# Avirulent Pseudomonas syringae pv. maculicola avrRpm1 versus mock infiltration in Arabidopsis thaliana Col-0 local leaves

Col-0 rosette leaves were infiltrated either with Pseudomonas syringae pv. maculicola ES4326 carrying avrRpm1 or with 10 mM MgCl2 buffer, and were harvested 48 hours later. The RPM1 resistance protein recognises the avrRpm1 effector, which triggers effector-triggered immunity and localised cell death that restrict the bacteria. Such infections are used to induce systemic acquired resistance.

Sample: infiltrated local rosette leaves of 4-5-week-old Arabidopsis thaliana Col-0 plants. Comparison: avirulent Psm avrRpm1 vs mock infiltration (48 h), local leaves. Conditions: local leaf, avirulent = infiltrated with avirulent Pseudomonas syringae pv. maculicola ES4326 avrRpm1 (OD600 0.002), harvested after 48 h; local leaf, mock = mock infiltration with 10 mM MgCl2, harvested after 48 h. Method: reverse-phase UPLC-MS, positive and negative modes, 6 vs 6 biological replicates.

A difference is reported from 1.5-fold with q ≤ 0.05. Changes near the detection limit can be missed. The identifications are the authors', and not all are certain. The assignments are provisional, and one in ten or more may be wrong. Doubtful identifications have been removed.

Of 53 compounds compared, 5 were higher and 5 lower in “local leaf, avirulent” than in “local leaf, mock”.

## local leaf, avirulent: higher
molecule	factor	q
Citric acid	15x	2e-12
LPC 18:1	5.9x	6e-10
LPC 16:0	2.5x	3e-12
1-O-Indol-3-ylacetyl-beta-D-glucose	2.5x	3e-11
1,2-Di-O-sinapoyl-beta-D-glucose	1.6x	3e-07

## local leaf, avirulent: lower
name	factor	q
Phytosphingosine	7.4x	2e-14
12-OPDA	4x	5e-14
Galactosylglycerol	3.2x	4e-08
Adenosine	2.7x	5e-06
Scopoletin	2.2x	5e-07

Citric acid shows the largest rise, and lysophosphatidylcholines also increase. Phytosphingosine, 12-OPDA and galactosylglycerol fall. The infiltrated leaves contain the inoculated bacteria, which may contribute some signal.